# Melibiose

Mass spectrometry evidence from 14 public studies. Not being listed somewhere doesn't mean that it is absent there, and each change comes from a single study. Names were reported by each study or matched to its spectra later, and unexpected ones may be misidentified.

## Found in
feces (Homo sapiens); 4 studies
feces (Mus musculus); 3 studies
cecal contents (Gallus gallus); 1 study
tempeh (Glycine max with Rhizopus sp.); 1 study
colon contents (Mus musculus); 1 study
leaf (Nicotiana tabacum); 1 study

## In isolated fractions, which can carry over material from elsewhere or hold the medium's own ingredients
root exudate, root exudates (Dactylis glomerata); 1 study
feces, supernatant (Mus musculus); 1 study
root exudate, root exudates (Plantago lanceolata); 1 study
root exudate, root exudates (Poa pratensis); 1 study
root exudate, root exudates (Ranunculus acris); 1 study

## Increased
inflammatory bowel disease vs healthy controls, in human feces: 2.2-fold (n=43)

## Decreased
Paris polyphylla var. chinensis vs var. yunnanensis, in rhizomes of 4-year-old field-grown Paris polyphylla var. chinensis plants vs rhizomes of 4-year-old field-grown Paris polyphylla var. yunnanensis plants: 2.1-fold (n=10)